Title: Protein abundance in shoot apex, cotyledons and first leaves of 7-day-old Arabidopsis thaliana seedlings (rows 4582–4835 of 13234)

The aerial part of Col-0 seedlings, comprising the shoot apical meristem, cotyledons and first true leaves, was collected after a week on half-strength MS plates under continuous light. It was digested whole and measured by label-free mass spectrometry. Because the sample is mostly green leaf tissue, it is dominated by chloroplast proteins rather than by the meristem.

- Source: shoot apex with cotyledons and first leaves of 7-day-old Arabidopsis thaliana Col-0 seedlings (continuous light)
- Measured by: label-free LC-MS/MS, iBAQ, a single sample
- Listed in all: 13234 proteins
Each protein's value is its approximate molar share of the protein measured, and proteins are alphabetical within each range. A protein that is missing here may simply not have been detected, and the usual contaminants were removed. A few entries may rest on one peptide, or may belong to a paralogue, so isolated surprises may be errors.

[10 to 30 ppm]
Gene	Name
4CL3	4-coumarate--CoA ligase 3
ACCT1	Acetyl-CoA acetyltransferase 1
ACER	Alkaline ceramidase
ACH2	Acyl-CoA hydrolase 2
AHL9	AT-hook motif nuclear-localized protein 9
AHP3	Histidine-containing phosphotransfer protein 3
AIH	Agmatine deiminase
AIR9	187-kDa microtubule-associated protein AIR9
AL1	PHD finger protein ALFIN-LIKE 1
AL3	PHD finger protein ALFIN-LIKE 3
ALAAT2	Alanine aminotransferase 2, mitochondrial
ALDH22A1	Aldehyde dehydrogenase 22A1
AMSH3	AMSH-like ubiquitin thioesterase 3
ARAC3	Rac-like GTP-binding protein ARAC3
ARL2	ADP-ribosylation factor-like protein 2
AS1	Transcription factor AS1
At1g02020	Nitroreductase family protein
At1g02335	Germin-like protein subfamily 2 member 2
At1g07040	2-oxoadipate dioxygenase/decarboxylase, chloroplastic
At1g07830	Large ribosomal subunit protein uL29m
At1g09290	Uncharacterized protein At1g09290
At1g14210	Uncharacterized protein
At1g14270	CAAX amino terminal protease family protein
At1g14620	Large ribosomal subunit protein mL46
At1g15540	2-oxoglutarate-dependent dioxygenase-like protein
At1g16860	Uncharacterized membrane protein At1g16860
At1g19240	T29M8.11
At1g20370	F14O10.3 protein
At1g22970	Cyclin-D1-binding protein
AT1G25211	
At1g26160	5'-deoxynucleotidase
At1g30070	Calcyclin-binding protein
At1g33680	KH domain-containing protein
At1g47840	Hexokinase-like 1 protein
At1g52270	Uncharacterized protein F19K6.11
At1g59600	ZCW7
At1g59710	Actin cross-linking protein (DUF569)
At1g59950	Aldo/keto reductase
At1g65030	At1g65030
At1g66070	Eukaryotic translation initiation factor 3 subunit J
At1g69340	(thale cress) hypothetical protein
At1g71790	F-actin-capping protein subunit beta
At1g75560	CCHC-type domain-containing protein
At2g01410	NHL domain-containing protein
At2g02160	Zinc finger CCCH domain-containing protein 17
At2g18330	AAA-type ATPase family protein
At2g18990	Thioredoxin domain-containing protein 9 homolog
At2g19780	Cell wall hydroxyproline-rich glycoprotein
At2g21860	At2g21860/F7D8.18
At2g26780	ARM repeat superfamily protein
At2g29590	Acyl-coenzyme A thioesterase 13
At2g32170	Uncharacterized protein At2g32170
At2g33630	3-beta hydroxysteroid dehydrogenase/isomerase domain-containing protein
At2g36885	Expressed protein
At2g37020	Translin family protein
At2g38000	Chaperone protein dnaJ-like protein
At2g38870	Protease inhibitor
At2g39630	Nucleotide-diphospho-sugar transferases superfamily protein
At2g40090	Putative ABC1 protein At2g40090
At2g43110	At2g43110
At2g43235	Phosphoribosylformylglycinamidine synthase
At2g47010	Calcium/calcium/calmodulin-dependent Serine/Threonine-kinase
At3g01660	At3g01660
At3g07170	AT3G07170 protein
At3g07810	Putative RNA-binding protein
At3g13230	At3g13230
At3g15610	Serine-threonine kinase receptor-associated protein
At3g17900	AT3g17900/MEB5_12
At3g18580	(thale cress) hypothetical protein
At3g22290	Endoplasmic reticulum vesicle transporter protein
At3g23530	AT3g23510/MEE5_5
At3g25700	Eukaryotic aspartyl protease family protein
At3g47630	Phosphatidate cytidylyltransferase, mitochondrial
At3g49320	Metal-dependent protein hydrolase
At3g51000	soluble epoxide hydrolase
At3g51510	(thale cress) hypothetical protein
At3g52760	Protein YIP
At3g54000	(thale cress) hypothetical protein
At3g58180	Deoxyhypusine hydroxylase
At3g60415	Phosphoglycerate mutase family protein
At3g62790	NADH dehydrogenase [ubiquinone] iron-sulfur protein 5-B
At3g62810	(thale cress) hypothetical protein
At4g00750	Probable methyltransferase PMT15
At4g01130	GDSL esterase/lipase At4g01130
At4g02360	T14P8.17
At4g10440	Probable methyltransferase PMT17
At4g11410	NAD(P)-binding Rossmann-fold superfamily protein
At4g13180	Uncharacterized protein
At4g13550	Uncharacterized protein At4g13550
At4g16510	YbaK/aminoacyl-tRNA synthetase-associated domain-containing protein
At4g18930	Cyclic phosphodiesterase
At4g23860	PHD finger protein-like protein
At4g28300	Formin-like protein (DUF1421)
At4g29400	Oxidoreductase/transition metal ion-binding protein (DUF3531)
At4g30620	Nucleoid-associated protein At4g30620, chloroplastic
At4g31360	Uncharacterized protein AT4g31360
At4g32900	peptidyl-tRNA hydrolase
At4g34950	Uncharacterized protein
At4g36960	RRM domain-containing protein
At4g37820	Transmembrane protein
At5g02280	Trafficking protein particle complex subunit
At5g05710	PH domain-containing protein
At5g06220	Uncharacterized protein At5g06220
At5g07590	WD repeat-containing protein WRAP73
At5g07830	Heparanase-like protein 1
At5g09880	Splicing factor-like protein
At5g10950	Tudor/PWWP/MBT superfamily protein
AT5G16280	
At5g18970	(thale cress) hypothetical protein
At5g25940	Nodulin-like protein
At5g27990	Pre-rRNA-processing protein TSR2
At5g37400	Uncharacterized protein At5g37400
At5g51140	RNA pseudouridine synthase 7
At5g51180	DUF676 domain-containing protein
At5g51880	Fe2OG dioxygenase domain-containing protein
At5g52010	C2H2-type domain-containing protein
AT5G55210	
At5g56530	Neprosin PEP catalytic domain-containing protein
At5g67130	PI-PLC X domain-containing protein At5g67130
ATC401	Pentatricopeptide repeat-containing protein At5g21222
ATS3B	Embryo-specific protein ATS3B
BGAL4	Beta-galactosidase 4
BGLU31	Beta-glucosidase 31
CAR7	Protein C2-DOMAIN ABA-RELATED 7
CCR4-2	Carbon catabolite repressor protein 4 homolog 2
CDC73	Protein CDC73 homolog
CDKF-1	Cyclin-dependent kinase F-1
CFM2	CRM-domain containing factor CFM2, chloroplastic
CGLD27	Protein CONSERVED IN THE GREEN LINEAGE AND DIATOMS 27, chloroplastic
CHR11	ISWI chromatin-remodeling complex ATPase CHR11
CINV2	Alkaline/neutral invertase CINV2
CLPX1	CLP protease regulatory subunit CLPX1, mitochondrial
COG3	Conserved oligomeric Golgi complex subunit 3
CPK1	Calcium-dependent protein kinase 1
CPSF160	Cleavage and polyadenylation specificity factor subunit 1
CRR7	Protein CHLORORESPIRATORY REDUCTION 7, chloroplastic
CRYD	Cryptochrome DASH, chloroplastic/mitochondrial
CTF2A	
CYP71B34	Cytochrome P450 71B34
CYP90A1	3beta,22alpha-dihydroxysteroid 3-dehydrogenase
CYP94D2	
DAD1	Dolichyl-diphosphooligosaccharide--protein glycosyltransferase subunit DAD1
DER2.1	Derlin-2.1
DHFS	Dihydrofolate synthetase
DJ1C	Protein DJ-1 homolog C
DTX13	Protein DETOXIFICATION 13
DTX44	Protein DETOXIFICATION 44, chloroplastic
ECA2	Calcium-transporting ATPase 2, endoplasmic reticulum-type
ELP1	Elongator complex protein 1
EMB2750	Pentatricopeptide repeat-containing protein At3g06430, chloroplastic
EMB2769	
ENT1	Equilibrative nucleotide transporter 1
EX1	Protein EXECUTER 1, chloroplastic
EXPB3	Expansin-B3
FAD8	Temperature-sensitive sn-2 acyl-lipid omega-3 desaturase (ferredoxin), chloroplastic
GAMMACAL2	Gamma carbonic anhydrase-like 2, mitochondrial
GLO5	Glycolate oxidase 3
GLP10	Germin-like protein subfamily 2 member 4
GLU2	Ferredoxin-dependent glutamate synthase 2, chloroplastic
GSTU16	Glutathione S-transferase U16
GSTU18	Glutathione S-transferase U18
GYRBC	DNA gyrase subunit B, chloroplastic
HAG3	Elongator complex protein 3
HCF107	Protein high chlorophyll fluorescent 107
HLP	Large ribosomal subunit protein uL14mz
HMGB5	High mobility group B protein 5
HOS15	WD40 repeat-containing protein HOS15
IAR1	IAA-alanine resistance protein 1
IDN2	Protein INVOLVED IN DE NOVO 2
ITPK4	Inositol 1,3,4-trisphosphate 5/6-kinase 4
IWS1	Protein IWS1 homolog 1
KAS	3-oxoacyl-[acyl-carrier-protein] synthase, mitochondrial
KCS9	3-ketoacyl-CoA synthase 9
KEA3	K(+) efflux antiporter 3, chloroplastic
KIN11	SNF1-related protein kinase catalytic subunit alpha KIN11
KTI12	Protein KTI12 homolog
LCD	L-cysteine desulfhydrase
LIS	U4/U6 small nuclear ribonucleoprotein PRP4-like protein
LPR2	Multicopper oxidase LPR2
LSM6B	Sm-like protein LSM36B
LTP6	Non-specific lipid-transfer protein 6
LWD1	WD repeat-containing protein LWD1
MCM6	DNA replication licensing factor MCM6
MCTP6	Multiple C2 domain and transmembrane region protein 6
MEB1	Membrane protein of ER body 1
MNS3	Mannosyl-oligosaccharide 1,2-alpha-mannosidase MNS3
MOS14	Transportin MOS14
MSBP2	Membrane steroid-binding protein 2
MSSP2	Monosaccharide-sensing protein 2
NAGS1	Probable amino-acid acetyltransferase NAGS1, chloroplastic
NAKR1	Protein SODIUM POTASSIUM ROOT DEFECTIVE 1
ndhD	NAD(P)H-quinone oxidoreductase chain 4, chloroplastic
NUP205	Nuclear pore complex protein NUP205
PAD2	Proteasome subunit alpha type-7-B
PAS1	Peptidyl-prolyl cis-trans isomerase PASTICCINO1
PATROL1	Protein unc-13 homolog
PCMP-H66	Pentatricopeptide repeat-containing protein At2g15690, mitochondrial
PCO3	Plant cysteine oxidase 3
PER70	Peroxidase 70
PFK2	ATP-dependent 6-phosphofructokinase 2
PGPS1	CDP-diacylglycerol--glycerol-3-phosphate 3-phosphatidyltransferase 1, chloroplastic/mitochondrial
PHOX4	Protein PHOX4
PKL	CHD3-type chromatin-remodeling factor PICKLE
PP2A3	Serine/threonine-protein phosphatase PP2A-3 catalytic subunit
PPR336	Small ribosomal subunit protein mS86 (rPPR1)
PREP2	Presequence protease 2, chloroplastic/mitochondrial
PUMP5	Mitochondrial uncoupling protein 5
PUX7	Plant UBX domain-containing protein 7
PVA41	Vesicle-associated protein 4-1
PYG7	Tetratricopeptide repeat domain-containing protein PYG7, chloroplastic
PYL4	Abscisic acid receptor PYL4
QUA2	Probable pectin methyltransferase QUA2
RABA1F	Ras-related protein RABA1f
RBSK	Ribokinase
REIL2	Cytoplasmic 60S subunit biogenesis factor REI1 homolog 2
RPN2B	26S proteasome non-ATPase regulatory subunit 1 homolog B
RPS2D	Small ribosomal subunit protein uS5w
SBE3	1,4-alpha-glucan-branching enzyme 3, chloroplastic/amyloplastic
SCL5	Scarecrow-like protein 5
SCPL51	Serine carboxypeptidase-like 51
SEC23E	Protein transport protein SEC23 E
SF1	Splicing factor-like protein 1
SMC1	Structural maintenance of chromosomes protein 1
SQS1	Squalene synthase 1
SRF6	Protein STRUBBELIG-RECEPTOR FAMILY 6
SSL5	Protein STRICTOSIDINE SYNTHASE-LIKE 5
SSL7	Protein STRICTOSIDINE SYNTHASE-LIKE 7
STR15	Rhodanese-like domain-containing protein 15, chloroplastic
STR8	Rhodanese-like domain-containing protein 8, chloroplastic
SUN4	SUN domain-containing protein 4
TERC	Thylakoid membrane protein TERC, chloroplastic
THO6	THO complex subunit 6
TIM9	Mitochondrial import inner membrane translocase subunit TIM9
TNO1	Trans-Golgi network-localized SYP41-interacting protein 1
TOPP3	Serine/threonine-protein phosphatase PP1 isozyme 3
TOZ	Protein TORMOZ EMBRYO DEFECTIVE
TPR2	Topless-related protein 2
TRI	Tropinone reductase homolog At2g29330
TRX9	Thioredoxin H9
UBP24	Ubiquitin carboxyl-terminal hydrolase 24
UBP3	Ubiquitin carboxyl-terminal hydrolase 3
UCH2	Ubiquitin carboxyl-terminal hydrolase 2
UGD1	UDP-glucose 6-dehydrogenase 1
UGE4	UDP-glucose 4-epimerase 4
UGE5	UDP-glucose 4-epimerase 5
UGT71C5	UDP-glycosyltransferase 71C5
UGT75C1	UDP-glycosyltransferase 75C1
UGT86A2	UDP-glycosyltransferase 86A2
VIII-1	Myosin-1
VPS18	Vacuolar sorting protein 18
WDL4	Protein WVD2-like 4
WEB1	Protein WEAK CHLOROPLAST MOVEMENT UNDER BLUE LIGHT 1
XTH8	Probable xyloglucan endotransglucosylase/hydrolase protein 8
ZHD8	Zinc-finger homeodomain protein 8